Title: MGDG 32:4

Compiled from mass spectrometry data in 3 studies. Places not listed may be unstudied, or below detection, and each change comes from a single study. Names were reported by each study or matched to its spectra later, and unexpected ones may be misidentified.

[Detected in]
- cultured cells (Chaetoceros tenuissimus): 1 study
- leaf (Solanum lycopersicum): 1 study
- ocean water column (microbial community): 1 study